CTP

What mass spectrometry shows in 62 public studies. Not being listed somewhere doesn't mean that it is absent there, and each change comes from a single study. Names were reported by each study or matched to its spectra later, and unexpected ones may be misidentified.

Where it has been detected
• blood (Homo sapiens) — 7 studies
• bone marrow-derived macrophages (Mus musculus) — 4 studies
• cultured cells (Schizosaccharomyces pombe) — 4 studies
• cultured cells (Escherichia coli) — 3 studies
• blood plasma (Homo sapiens) — 3 studies
• red blood cells (Homo sapiens) — 3 studies
• liver (Mus musculus) — 3 studies
• MDA-MB-231 cells (Homo sapiens) — 2 studies
• bone marrow-derived dendritic cells (Mus musculus) — 2 studies
• RAW264.7 cells (Mus musculus) — 2 studies
• cultured cells (Staphylococcus aureus) — 2 studies
• embryo (Anopheles gambiae) — 1 study
• cultured cells (Candida albicans) — 1 study
• cultured cells (Comamonas testosteroni) — 1 study
• embryo (Danio rerio) — 1 study
• HCCLM3 cells (Homo sapiens) — 1 study
• HAP1 cells (Homo sapiens) — 1 study
• brain organoids (Homo sapiens) — 1 study
• H1792 cells (Homo sapiens) — 1 study
• U2OS cells (Homo sapiens) — 1 study
• CD14+ monocytes (Homo sapiens) — 1 study
• A549 cells (Homo sapiens) — 1 study
• A549 cells (Homo sapiens with Alphainfluenzavirus influenzae) — 1 study
• iPSC-derived neurons (Homo sapiens) — 1 study
• HEK293T cells (Homo sapiens) — 1 study
• patient-derived xenograft tumor (Homo sapiens with Mus musculus) — 1 study
• MIA PaCa-2 cells (Homo sapiens) — 1 study
• SCC13 cells (Homo sapiens) — 1 study
• ciPTEC-14.4 cells (Homo sapiens) — 1 study
• small cell lung cancer cells (Homo sapiens) — 1 study
• Lu-139 xenograft tumor (Homo sapiens with Mus musculus) — 1 study
• xenograft tumor (Homo sapiens with Mus musculus) — 1 study
• ascending aorta (Homo sapiens) — 1 study
• OVCAR-8 cells (Homo sapiens) — 1 study
• 786-O cells (Homo sapiens) — 1 study
• Panc 10.05 cells (Homo sapiens) — 1 study
• HepG2 cells (Homo sapiens) — 1 study
• skin (Mus musculus) — 1 study
• blood (Mus musculus) — 1 study
• dorsal skin (Mus musculus) — 1 study
• C2C12 cells (Mus musculus) — 1 study
• gastrocnemius muscle (Mus musculus) — 1 study
• lens (Mus musculus) — 1 study
• lens fiber cells (Mus musculus) — 1 study
• quadriceps muscle (Mus musculus) — 1 study
• embryonic fibroblasts (Mus musculus) — 1 study
• cerebral cortex (Mus musculus) — 1 study
• kidney (Rattus norvegicus) — 1 study
• INS-1 cells (Rattus norvegicus) — 1 study
• liver (Rattus norvegicus) — 1 study
• NRK-49F cells (Rattus norvegicus) — 1 study
• cultured cells (Salmonella enterica) — 1 study
• leaf (Solanum habrochaites) — 1 study
• glandular trichome (Solanum habrochaites) — 1 study
• leaf (Solanum lycopersicum) — 1 study
• glandular trichome (Solanum lycopersicum) — 1 study
• cultured cells (Streptococcus pneumoniae) — 1 study

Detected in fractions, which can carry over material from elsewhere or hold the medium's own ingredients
• red blood cells, erythrocytes (Homo sapiens) — 1 study
• cultured cells, culture medium (Lacticaseibacillus rhamnosus) — 1 study

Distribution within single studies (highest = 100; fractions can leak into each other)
• Homo sapiens: red blood cells 100, blood 97, blood plasma 18

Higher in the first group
• bone marrow-derived macrophages from male C57BL/6 mice, differentiated with L929-conditioned medium; LPS (6 h) vs unstimulated: 2× (n=4)
• Schizosaccharomyces pombe 972 h- cells grown in EMM2 minimal medium; 0.03% glucose vs 2% glucose: 2.3× (n=3)
• Schizosaccharomyces pombe 972 h- cells grown in EMM2 minimal medium; 0.04% glucose vs 2% glucose: 2.2× (n=3)
• Schizosaccharomyces pombe 972 h- cells grown in EMM2 minimal medium; 0.08% glucose vs 2% glucose: 2.5× (n=3)
• Schizosaccharomyces pombe 972 h- cells grown in EMM2 minimal medium; 0.1% glucose vs 2% glucose: 2.1× (n=3)
• wild-type Schizosaccharomyces pombe 972 h- cells grown in EMM2 medium; 30 min nitrogen starvation vs before starvation: 3.2× (n=3)
• wild-type Schizosaccharomyces pombe 972 h- cells grown in EMM2 medium; 60 min nitrogen starvation vs before starvation: 4.1× (n=3)

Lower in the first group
• conditioned MRS medium of Lacticaseibacillus rhamnosus M2b cultures; uric acid (6400 µmol/L, 48 h) vs MRS medium alone: 4× (n=6)
• Schizosaccharomyces pombe 972 h- cells grown in EMM2 minimal medium; 0% glucose (fasting) vs 2% glucose: quantified only in 2% glucose (n=3)
• Escherichia coli K-12 cells grown in shake flasks; stationary phase (1 d) vs exponential phase, on glucose: 3.7× (n=3)
• Escherichia coli K-12 cells grown in shake flasks; stationary phase (3 d) vs exponential phase, on glucose: 17× (n=3)
• embryos laid by blood-fed Anopheles gambiae females; 36-38 h vs 4-6 h after laying, dsGFP control embryos: 3.7× (n=3)
• immortalized mouse embryonic fibroblasts (Pkm2 floxed, Cre-ER); Pkm2 knockout (4-hydroxytamoxifen-induced Cre-ER) vs wild type: 1.8× (n=4)
• human small cell lung cancer cell lines (87-5, NCI-H209, Lu-139, MS-1); NAMPT inhibitor FK866 (48 h) vs untreated: 11× (n=4)
• Lu-139 small cell lung carcinoma xenograft tumours grown subcutaneously in NOG mice; GNE-617 (collected day 5) vs no inhibitor, both on niacin-free diet: 3× (n=5)
• Lu-139 small cell lung carcinoma xenograft tumours grown subcutaneously in NOG mice; GNE-617 (collected day 7) vs no inhibitor, both on niacin-free diet: 15× (n=5)

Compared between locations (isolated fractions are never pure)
• Homo sapiens; plasma vs whole blood: 1.7× lower (n=4)
• Solanum habrochaites; glandular trichomes vs leaves, S. habrochaites LA1777: 2.3× higher (n=3)
• Mus musculus; liver vs dorsal skin, both after ethanol alone: 2.7× lower (n=3)
• Homo sapiens; red blood cells vs plasma: 2.3× higher (n=3)
• Homo sapiens; red blood cell fraction vs plasma: 2.2× higher (n=4)